**MLCL 50:2**

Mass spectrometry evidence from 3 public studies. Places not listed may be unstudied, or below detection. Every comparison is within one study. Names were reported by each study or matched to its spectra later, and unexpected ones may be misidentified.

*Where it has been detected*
• gastrocnemius muscle (Mus musculus)  1 study
• brown adipose tissue (Mus musculus)  1 study

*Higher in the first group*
• human skin fibroblasts | Barth syndrome (tafazzin-deficient) vs control fibroblasts | 11-fold (n=3)